TG 55:0

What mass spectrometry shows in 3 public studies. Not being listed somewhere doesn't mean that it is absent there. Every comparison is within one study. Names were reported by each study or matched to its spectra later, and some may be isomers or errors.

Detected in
heart left ventricle (Homo sapiens): 1 study
breast milk (Homo sapiens): 1 study
cultured cells (Mycolicibacterium smegmatis): 1 study